Title: Leaf polar metabolites of Arabidopsis thaliana Col-0 across a stepwise NaCl acclimation series

Arabidopsis thaliana Col-0 plants were grown in potting soil and irrigated with nutrient solution containing 0, 10, 25, 50 or 75 mM NaCl. Plants bound for the higher doses reached them gradually, in 4-day steps of 10, 25, 50 and then 75 mM, and were held at the final level until harvest. Rosette-leaf polar metabolites were then profiled by GC-TOF-MS. The stepwise approach mimics slow salinization, so plants can acclimate rather than suffer osmotic shock.

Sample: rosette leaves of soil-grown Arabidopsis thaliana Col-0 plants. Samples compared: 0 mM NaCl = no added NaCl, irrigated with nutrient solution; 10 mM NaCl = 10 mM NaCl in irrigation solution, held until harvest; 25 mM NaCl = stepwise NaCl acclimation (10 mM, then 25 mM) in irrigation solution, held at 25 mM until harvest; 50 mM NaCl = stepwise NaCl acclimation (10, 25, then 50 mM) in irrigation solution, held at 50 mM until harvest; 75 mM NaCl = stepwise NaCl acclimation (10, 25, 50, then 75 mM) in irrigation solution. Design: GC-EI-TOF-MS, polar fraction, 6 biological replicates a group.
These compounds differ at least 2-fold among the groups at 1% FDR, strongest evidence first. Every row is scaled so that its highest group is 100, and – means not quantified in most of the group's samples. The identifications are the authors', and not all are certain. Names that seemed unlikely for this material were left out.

Molecule	0 mM NaCl	10 mM NaCl	25 mM NaCl	50 mM NaCl	75 mM NaCl
Fumaric acid	100	27	12	5	2
Proline	9	5	9	46	100
Malic acid	100	48	35	23	13
Succinic acid	100	45	29	20	12
Phosphate	100	33	17	15	11
Threonine	24	33	45	87	100
Glycine	20	18	34	75	100
Galactinol	20	31	48	91	100
cis-Aconitic acid	100	80	70	42	20
Putrescine	19	35	50	62	100
Phenylalanine	30	32	47	58	100
Sucrose	40	44	54	69	100
Citric acid	100	91	69	52	24
Valine	34	38	56	85	100
Stearic acid	100	64	50	43	41
Palmitic acid	100	61	54	49	52

Two opposing groups stand out. Proline, glycine, threonine, valine, phenylalanine, putrescine, sucrose and galactinol peak at 75 mM. Fumaric, malic, succinic, citric and cis-aconitic acids and phosphate are highest without salt and fall steadily with dose, pointing to a shift in balance from organic acids toward amino acids and compatible solutes.